== Acylcarnitines in hearts of ob/ob versus wild-type mice on a high-fat diet at 4 months ==

Acylcarnitines are fatty acids bound to carnitine so that they can be carried into mitochondria for beta-oxidation, and their tissue profile reflects how fatty acids are handled. Leptin-deficient ob/ob mice and wild-type mice were both fed a high-fat diet until 4 months of age. Their heart ventricles were then analysed with a targeted LC-MS/MS acylcarnitine panel.

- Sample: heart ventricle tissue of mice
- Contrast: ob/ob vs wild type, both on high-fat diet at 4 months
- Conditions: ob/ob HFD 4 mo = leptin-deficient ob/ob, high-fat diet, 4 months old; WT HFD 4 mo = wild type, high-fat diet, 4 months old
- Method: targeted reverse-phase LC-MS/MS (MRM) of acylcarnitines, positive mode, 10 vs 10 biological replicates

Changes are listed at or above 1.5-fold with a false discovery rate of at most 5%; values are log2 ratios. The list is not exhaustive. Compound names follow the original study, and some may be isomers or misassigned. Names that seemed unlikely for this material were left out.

Of 29 compounds compared, none was higher and 1 lower in “ob/ob HFD 4 mo” than in “WT HFD 4 mo”.

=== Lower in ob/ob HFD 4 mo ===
name,log2_fold_change,consistent_replicates
CAR 8:1,-0.8,10/10

Octenoylcarnitine (C8:1) is lower in ob/ob hearts than in wild-type hearts, by a modest 1.7-fold.